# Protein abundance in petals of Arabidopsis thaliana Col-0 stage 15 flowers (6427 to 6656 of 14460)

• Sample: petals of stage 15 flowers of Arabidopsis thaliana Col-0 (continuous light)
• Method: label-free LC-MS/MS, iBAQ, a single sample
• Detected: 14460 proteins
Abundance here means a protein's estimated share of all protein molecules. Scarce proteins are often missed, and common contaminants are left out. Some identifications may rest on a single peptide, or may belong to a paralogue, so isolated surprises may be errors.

ADP-ribosylation factor (At5g17060) [AT5G17060]: 9.7 ppm; Mediator of RNA polymerase II transcription subunit 32 (MED32) [Q84VW5]: 9.7 ppm; Phosphatidylinositol-glycan biosynthesis class X-like protein (At5g46850) [AT5G46850]: 9.7 ppm; Farnesol kinase, chloroplastic (FOLK) [Q67ZM7]: 9.7 ppm; Retinoblastoma-related protein 1 (RBR1) [Q9LKZ3]: 9.7 ppm; Superoxide dismutase [Fe] 3, chloroplastic (FSD3) [Q9FMX0]: 9.7 ppm; Symplekin (At1g27595) [AT1G27595]: 9.7 ppm; 1-aminocyclopropane-1-carboxylate oxidase homolog 10 (At5g43450) [Q9LSW6]: 9.7 ppm; Serine/threonine-protein phosphatase 2A activator (At4g08960) [AT4G08960]: 9.7 ppm.
AT1G50950: 9.7 ppm; Peroxisomal membrane 22 kDa (Mpv17/PMP22) family protein (At3g24570) [AT3G24570]: 9.7 ppm; RRM domain-containing protein (At5g66010) [AT5G66010]: 9.7 ppm; Transmembrane protein (At5g07490) [AT5G07490]: 9.7 ppm; Cullin-2 (CUL2) [Q9SRZ0]: 9.7 ppm; Transcription initiation factor IIB-2 (TFIIB2) [Q9SS44]: 9.7 ppm; E3 ubiquitin-protein ligase AIP2 (AIP2) [Q8RXD3]: 9.7 ppm; Uncharacterized protein At5g66950 (At5g66950) [AT5G66950]: 9.6 ppm; Phospholipase A(1) LCAT3 (LCAT3) [Q93V61]: 9.6 ppm.
Uncharacterized protein AT4g13400 (At4g13400) [AT4G13400]: 9.6 ppm; Uncharacterized protein At2g03810 (At2g03810) [AT2G03810]: 9.6 ppm; G-type lectin S-receptor-like serine/threonine-protein kinase At1g11330 (At1g11330) [Q9SXB8]: 9.6 ppm; NAC transcription factor 56 (NAC056) [Q9LD44]: 9.6 ppm; ABC transporter C family member 5 (ABCC5) [Q7GB25]: 9.6 ppm; Myosin heavy chain-like protein (At5g59210) [AT5G59210]: 9.6 ppm; (thale cress) hypothetical protein (At3g47610) [AT3G47610]: 9.6 ppm; Homeobox-leucine zipper protein ATHB-6 (ATHB-6) [P46668]: 9.6 ppm; GYF domain-containing protein (At1g27430) [AT1G27430]: 9.6 ppm.
Outer envelope pore protein 21A, chloroplastic (OEP21A) [Q6ID99]: 9.6 ppm; Zinc finger CCCH domain-containing protein 42 (At3g47120) [Q9SD61]: 9.6 ppm; Protein PLASTID TRANSCRIPTIONALLY ACTIVE 10 (PTAC10) [F4JF21]: 9.6 ppm; RNA-binding (RRM/RBD/RNP motifs) family protein (At4g13860) [AT4G13860]: 9.6 ppm; Uncharacterized protein At4g36660 (At4g36660) [AT4G36660]: 9.6 ppm; Exosome complex component RRP45B (RRP45B) [Q9M209]: 9.6 ppm; glucose-6-phosphate 1-epimerase (At4g23730) [AT4G23730]: 9.6 ppm; Formin-like protein 7 (FH7) [Q9XIE0]: 9.6 ppm; Glutamine-rich protein (At5g17510) [AT5G17510]: 9.6 ppm.
Probable E3 ubiquitin-protein ligase ARI8 (ARI8) [Q8W468]: 9.6 ppm; Probable E3 ubiquitin-protein ligase ARI5 (ARI5) [Q8L829]: 9.6 ppm; Protein DETOXIFICATION 25 (DTX25) [Q8L616]: 9.6 ppm; Protein MRG1 (MRG1) [Q94C32]: 9.6 ppm; ASI1-immunoprecipitated protein 3 (AIPP3) [Q8RXT5]: 9.6 ppm; Protein FAR1-RELATED SEQUENCE 8 (FRS8) [Q9S793]: 9.5 ppm; Patatin (At1g33270) [AT1G33270]: 9.5 ppm; Serine/threonine-protein kinase D6PK (D6PK) [Q9FG74]: 9.5 ppm; Double-stranded RNA-binding protein 4 (DBR4) [Q8H1D4]: 9.5 ppm.
Auxin response factor 6 (ARF6) [Q9ZTX8]: 9.5 ppm; Bifunctional nuclease 2 (BBD2) [Q93VH2]: 9.5 ppm; Leucine-rich repeat extensin-like protein 6 (LRX6) [Q9LUI1]: 9.5 ppm; Protein MODIFIER OF SNC1 1 (MOS1) [Q9SB63]: 9.5 ppm; Alpha/beta-Hydrolases superfamily protein (At4g24760) [AT4G24760]: 9.5 ppm; Transcription factor bHLH78 (BHLH78) [Q9FJL4]: 9.5 ppm; Ubiquinol oxidase 1a, mitochondrial (AOX1A) [Q39219]: 9.5 ppm; Protein phosphatase EYA (EYA) [O82162]: 9.5 ppm; Phosphopantothenoylcysteine decarboxylase (HAL3A) [Q9SWE5]: 9.5 ppm.
Cation/H(+) antiporter 15 (CHX15) [Q9SIT5]: 9.5 ppm; Translation initiation factor eIF2B subunit alpha (At1g53880) [AT1G53880]: 9.5 ppm; Serine/threonine protein phosphatase 2A 57 kDa regulatory subunit B' theta isoform (B'THETA) [Q8LF36]: 9.5 ppm; Phosphatidate phosphatase PAH1 (PAH1) [Q9SF47]: 9.5 ppm; Protein RRP6-like 2 (RRP6L2) [A9LLI7]: 9.5 ppm; Mitochondrial import inner membrane translocase subunit TIM22-3 (TIM22-3) [Q6NKU9]: 9.5 ppm; Sulfhydryl oxidase 1 (QSOX1) [Q8W4J3]: 9.5 ppm; F-box protein SKIP1 (SKIP1) [Q9FDX1]: 9.5 ppm; AT5G63040: 9.5 ppm.
Cation-chloride cotransporter 1 (CCC1) [Q2UVJ5]: 9.4 ppm; Ammonium transporter 1 member 1 (AMT1-1) [P54144]: 9.4 ppm; Ubiquitin-conjugating enzyme E2 34 (UBC34) [Q9SHI7]: 9.4 ppm; Nucleotide exchange factor Fes1 domain-containing protein (At3g51980) [AT3G51980]: 9.4 ppm; TMPIT-like protein (At4g10430) [AT4G10430]: 9.4 ppm; Photosynthetic NDH subunit of lumenal location 4, chloroplastic (PNSL4) [Q9SCY3]: 9.4 ppm; Phytochromobilin:ferredoxin oxidoreductase, chloroplastic (HY2) [Q9SR43]: 9.4 ppm; Tropinone reductase homolog At2g29320 (At2g29320) [Q9ZW15]: 9.4 ppm; Phospholipid scramblase (At2g04940) [AT2G04940]: 9.4 ppm.
Actin-depolymerizing factor 12 (ADF12) [Q8LFH6]: 9.4 ppm; Serine/threonine protein phosphatase 2A regulatory subunit B''alpha (B''ALPHA) [Q9XGR4]: 9.4 ppm; At1g15730/F7H2_7 (At1g15730) [AT1G15730]: 9.4 ppm; Vacuolar protein sorting-associated protein 36 (VPS36) [Q9FF81]: 9.4 ppm; GDSL esterase/lipase At4g10955 (At4g10955) [Q680C0]: 9.4 ppm; Probable polyamine oxidase 5 (PAO5) [Q9SU79]: 9.4 ppm; Putative E3 ubiquitin-protein ligase XBAT35 (XBAT35) [Q4FE47]: 9.4 ppm; ESP4 [AT5G01400]: 9.4 ppm; DNA-directed RNA polymerase subunit beta (rpoB) [P50546]: 9.4 ppm.
Uncharacterized protein At1g15270 (At1g15270) [AT1G15270]: 9.4 ppm; RING-type E3 ubiquitin transferase (At1g68070) [AT1G68070]: 9.4 ppm; Mitogen-activated protein kinase 9 (MPK9) [Q9LV37]: 9.4 ppm; Uncharacterized protein (At5g12260) [AT5G12260]: 9.4 ppm; F7O18.3 protein (At3g04560) [AT3G04560]: 9.4 ppm; S-adenosyl-L-methionine-dependent methyltransferases superfamily protein (At3g17365) [AT3G17365]: 9.3 ppm; ABC transporter G family member 37 (ABCG37) [Q9LFH0]: 9.3 ppm; AT-hook motif nuclear-localized protein 12 (AHL12) [Q8LPN5]: 9.3 ppm; Beta-glucuronosyltransferase GlcAT14A (GLCAT14A) [Q9FLD7]: 9.3 ppm.
Tudor domain protein (DUF1767) (At5g19950) [AT5G19950]: 9.3 ppm; GH10 domain-containing protein (At4g38650) [AT4G38650]: 9.3 ppm; Sec-independent protein translocase protein TATB, chloroplastic (TATB) [Q9XH75]: 9.3 ppm; Bifunctional adenosine 5'-phosphosulfate phosphorylase/adenylylsulfatase HINT4 (HINT4) [Q84VV6]: 9.3 ppm; Late embryogenesis abundant domain-containing protein / LEA domain-containing protein (At2g18340) [AT2G18340]: 9.3 ppm; Isoamylase 2, chloroplastic (ISA2) [Q8L735]: 9.3 ppm; SUPPRESSOR OF ABI3-5 (SUA) [F4JCU0]: 9.3 ppm; Expressed protein (At2g10970) [AT2G10970]: 9.3 ppm; UDP-glycosyltransferase 90A1 (UGT90A1) [Q9ZVX4]: 9.3 ppm.
Protein BLISTER (BLI) [Q9LIQ9]: 9.3 ppm; HXXXD-type acyl-transferase family protein (At3g50270) [AT3G50270]: 9.3 ppm; Zinc finger AN1 and C2H2 domain-containing stress-associated protein 11 (SAP11) [Q8VZ42]: 9.3 ppm; SAC3 family protein A (SAC3A) [F4IUY8]: 9.3 ppm; Metal tolerance protein C4 (MTPC4) [Q8H1G3]: 9.3 ppm; Auxilin-related protein 1 (AUXI1) [Q9SU08]: 9.3 ppm; DEAD-box ATP-dependent RNA helicase 30 (RH30) [Q8W4R3]: 9.3 ppm; UDP-D-xylose:L-fucose alpha-1,3-D-xylosyltransferase MGP4 (MGP4) [Q9M146]: 9.3 ppm; Pentatricopeptide repeat-containing protein At4g18520, chloroplastic (PCMP-A2) [Q0WNP3]: 9.3 ppm.
Flap endonuclease 1 (FEN1) [O65251]: 9.3 ppm; Nuclear pore complex protein NUP133 (NUP133) [F4IGA5]: 9.3 ppm; Endonuclease 4 (ENDO4) [F4JJL0]: 9.3 ppm; Reticulon-like protein B14 (RTNLB14) [A2RVT6]: 9.3 ppm; NAD kinase 2, chloroplastic (NADK2) [Q9C5W3]: 9.3 ppm; Kinesin-like protein KIN-14E (KIN14E) [Q9FHN8]: 9.3 ppm; Transmembrane emp24 domain-containing protein p24delta6 (At3g10780) [F4J4Y0]: 9.2 ppm; 2,3-bisphosphoglycerate-dependent phosphoglycerate mutase 2 (gpmA2) [F4I8M8]: 9.2 ppm; Protein YIP (At5g27490) [AT5G27490]: 9.2 ppm.
DNA-directed RNA polymerase subunit beta' (rpoC1) [P56763]: 9.2 ppm; AT3g54680/T5N23_40 (At3g54680) [AT3G54680]: 9.2 ppm; Uncharacterized protein (At3g46630) [AT3G46630]: 9.2 ppm; At4g10470 (At4g10470) [AT4G10470]: 9.2 ppm; Putative defensin-like protein 169 (At4g10603) [Q2V3K0]: 9.2 ppm; Ras-related protein RABC2a (RABC2A) [O49841]: 9.2 ppm; DNA-directed RNA polymerases II, IV and V subunit 6A (NRPB6A) [Q9FJ98]: 9.2 ppm; Putative cytochrome P450 (At3g14620) [AT3G14620]: 9.2 ppm; PWWP domain-containing protein 1 (PDP1) [F4K4D6]: 9.2 ppm.
Probable NAD(P)H dehydrogenase (quinone) FQR1-like 1 (At4g27270) [Q6NQE2]: 9.2 ppm; Protein NRT1/ PTR FAMILY 5.16 (NPF5.16) [Q9SK96]: 9.2 ppm; Major facilitator superfamily protein (At1g80530) [AT1G80530]: 9.2 ppm; L-tryptophan--pyruvate aminotransferase 1 (TAA1) [Q9S7N2]: 9.2 ppm; 26S proteasome regulatory particle chain RPT6-like protein (At4g27680) [AT4G27680]: 9.2 ppm; AT1G08220-like protein (At1g08220) [AT1G08220]: 9.2 ppm; Shaggy-related protein kinase theta (ASK8) [Q96287]: 9.2 ppm; AT1g27100/T7N9_16 (At5g54855) [AT5G54855]: 9.2 ppm; DNA-directed RNA polymerase subunit beta'' (rpoC2) [P56764]: 9.2 ppm.
Carboxylesterase 20 (CXE20) [Q9LVB8]: 9.2 ppm; Methionyl-tRNA formyltransferase, mitochondrial (At1g66520) [AT1G66520]: 9.1 ppm; Probable calcium-binding protein CML23 (CML23) [Q9C8Y1]: 9.1 ppm; Probable pre-mRNA-splicing factor ATP-dependent RNA helicase DEAH3 (At2g47250) [O22899]: 9.1 ppm; Transcriptional repressor ILP1 (ILP1) [Q9FNN3]: 9.1 ppm; Protein-L-isoaspartate O-methyltransferase 2 (PIMT2) [Q64J17]: 9.1 ppm; CAM1 [AT5G37780]: 9.1 ppm; RNA-binding (RRM/RBD/RNP motifs) family protein (At2g44710) [AT2G44710]: 9.1 ppm; Inactive LRR receptor-like serine/threonine-protein kinase BIR2 (BIR2) [Q9LSI9]: 9.1 ppm.
Non-specific phospholipase C3 (NPC3) [Q9SRQ6]: 9.1 ppm; At1g72640 (At1g72640) [AT1G72640]: 9.1 ppm; Mitochondrial uncoupling protein 2 (PUMP2) [Q9ZWG1]: 9.1 ppm; AT5g16210/T21H19_130 (At5g16210) [AT5G16210]: 9.1 ppm; Non-specific lipid transfer protein GPI-anchored 11 (LTPG11) [Q9ZQI8]: 9.1 ppm; Autophagy-related protein 8b (ATG8B) [Q9XEB5]: 9.1 ppm; Lysine-specific histone demethylase 1 homolog 1 (LDL1) [Q8VXV7]: 9.1 ppm; Proline-rich receptor-like protein kinase PERK4 (PERK4) [Q9ZNQ8]: 9.1 ppm; HVA22-like protein i (HVA22I) [Q8LE10]: 9.1 ppm.
Endoglucanase 12 (At2g44540) [O64889]: 9.1 ppm; WD repeat-containing protein DWA2 (DWA2) [Q6NPN9]: 9.1 ppm; Lung seven transmembrane receptor family protein (At1g61670) [AT1G61670]: 9.1 ppm; Probable glycosyltransferase STELLO2 (STL2) [Q9SCN0]: 9.1 ppm; Lipoxygenase 3, chloroplastic (LOX3) [Q9LNR3]: 9.1 ppm; Uncharacterized protein At2g25270 (At2g25270) [AT2G25270]: 9.1 ppm; Exosome complex component RRP41 homolog (RRP41) [Q9SP08]: 9.1 ppm; Protein CROWDED NUCLEI 2 (CRWN2) [Q9SAF6]: 9.1 ppm; E3 ubiquitin-protein ligase JMJ24 (JMJ24) [F4HZD1]: 9.1 ppm.
PLASTID TRANSCRIPTIONALLY ACTIVE protein 6, chloroplastic (PTAC6) [Q9XI19]: 9.1 ppm; tRNA ligase 1 (RNL) [Q0WL81]: 9.1 ppm; Cyclin-dependent kinase G1 (CDKG1) [Q9FGW5]: 9.1 ppm; Exocyst complex component EXO84C (EXO84C) [Q9SY60]: 9.1 ppm; Protein SHORT ROOT IN SALT MEDIUM 1 (RSA1) [F4IS91]: 9.1 ppm; Mechanosensitive ion channel protein 10 (MSL10) [Q9LYG9]: 9 ppm; Autophagy-related protein 18f (ATG18F) [Q9FH32]: 9 ppm; SURP and G-patch domain-containing protein 1-like protein (At3g52120) [Q94C11]: 9 ppm; Uncharacterized protein At2g46560 (At2g46560) [AT2G46560]: 9 ppm.
Carbon catabolite repressor protein 4 homolog 4 (CCR4-4) [A8MS41]: 9 ppm; Autophagy-related protein 8h (ATG8H) [Q8S925]: 9 ppm; Calmodulin-binding protein 60 C (CBP60C) [C0SV51]: 9 ppm; BEL1-like homeodomain protein 2 (BLH2) [Q9SW80]: 9 ppm; T7N9.21 (At1g27150) [AT1G27150]: 9 ppm; Carboxyl-terminal-processing peptidase 2, chloroplastic (CTPA2) [O23614]: 9 ppm; Cx9C motif-containing protein 4 (At1g09794) [AT1G09794]: 9 ppm; Splicing factor YJU2 (At1g17130) [AT1G17130]: 9 ppm; Exostosin family protein (At1g67410) [AT1G67410]: 9 ppm.
Uncharacterized protein (At2g35765) [AT2G35765]: 9 ppm; Microtubule-associated protein RP/EB family member 1B (EB1B) [Q9FJJ5]: 9 ppm; Uncharacterized protein At5g06220 (At5g06220) [AT5G06220]: 9 ppm; Probable E3 ubiquitin-protein ligase ARI7 (ARI7) [Q84RR0]: 9 ppm; Laccase-17 (LAC17) [Q9FJD5]: 9 ppm; SUN domain-containing protein 3 (SUN3) [F4I316]: 9 ppm; Zinc finger protein 2 (ZFP2) [Q39261]: 9 ppm; E3 ubiquitin ligase BIG BROTHER-related (BBR) [Q9LT17]: 8.9 ppm; BTB/POZ domain-containing protein At5g48800 (At5g48800) [Q9FKB6]: 8.9 ppm.
Probable CCR4-associated factor 1 homolog 7 (CAF1-7) [Q9SKZ2]: 8.9 ppm; ATP synthase subunit a-2 (ATP6-2) [P92547]: 8.9 ppm; Leucine--tRNA ligase, chloroplastic/mitochondrial (EMB2369) [Q9XEA0]: 8.9 ppm; Rhodanese-like domain-containing protein 4A, chloroplastic (STR4A) [Q56XR7]: 8.9 ppm; Uncharacterized protein At4g13550 (At4g13550) [AT4G13550]: 8.9 ppm; ABC transporter B family member 4 (ABCB4) [O80725]: 8.9 ppm; Monooxygenase 2 (MO2) [O81816]: 8.9 ppm; NifU-like protein 2, chloroplastic (NIFU2) [Q93W20]: 8.9 ppm; UDP-glycosyltransferase 73C2 (UGT73C2) [Q9ZQ98]: 8.9 ppm.
Actin-depolymerizing factor 6 (ADF6) [Q9ZSK2]: 8.9 ppm; Protein virilizer homolog (VIR) [F4J8G7]: 8.9 ppm; Fucosyltransferase 3 (FUT3) [Q9CA71]: 8.9 ppm; SNF1-related protein kinase regulatory subunit beta-1 (KINB1) [Q84VQ1]: 8.9 ppm; Protein phosphatase 2C 70 (KAPP) [P46014]: 8.9 ppm; Nitrate reductase [NADH] 1 (NIA1) [P11832]: 8.9 ppm; General transcription and DNA repair factor IIH subunit TFB5 (TFB5) [Q6NNM0]: 8.9 ppm; BAG-associated GRAM protein 1 (BAGP1) [Q8W4D4]: 8.9 ppm; Putative L-ascorbate peroxidase 6 (APX6) [Q8GY91]: 8.9 ppm.
D-alanine-D-alanine ligase family (At3g08840) [AT3G08840]: 8.9 ppm; ABC transporter I family member 17 (ABCI17) [Q9C9W0]: 8.9 ppm; Uncharacterized protein AT4g27390 (At4g27390) [AT4G27390]: 8.9 ppm; Casein kinase II subunit beta-3 (CKB3) [O81275]: 8.9 ppm; Replication protein A 14 kDa subunit B (RPA3B) [Q6NLG7]: 8.9 ppm; Probable mitochondrial import inner membrane translocase subunit TIM21 (TIM21) [Q1G3L1]: 8.9 ppm; Zinc finger protein ENHYDROUS (ENY) [Q9LVQ7]: 8.9 ppm; Cryptochrome-1 (CRY1) [Q43125]: 8.9 ppm; At5g52190 (At5g52190) [AT5G52190]: 8.9 ppm.
AtbZIP52 [AT1G06850]: 8.9 ppm; Large ribosomal subunit protein bL19cz (At4g17560) [Q8W463]: 8.8 ppm; AT1G50120: 8.8 ppm; AT1G30050: 8.8 ppm; Protein kinase domain-containing protein (At4g24100) [AT4G24100]: 8.8 ppm; Sister chromatid cohesion protein PDS5 homolog E (PDS5E) [Q9S9P0]: 8.8 ppm; Urease (URE) [Q9SR52]: 8.8 ppm; Uncharacterized protein (At1g68140) [AT1G68140]: 8.8 ppm; SWI/SNF complex subunit SWI3D (SWI3D) [Q8VY05]: 8.8 ppm.
EIF3B-2 [AT5G25780]: 8.8 ppm; Serine/threonine-protein kinase TOUSLED (TOUSLED) [Q39238]: 8.8 ppm; tRNA pseudouridine synthase (At1g09800) [AT1G09800]: 8.8 ppm; Phosphatidylinositol 3-kinase VPS34 (VPS34) [P42339]: 8.8 ppm; Tetraspanin-3 (TET3) [Q9M1E7]: 8.8 ppm.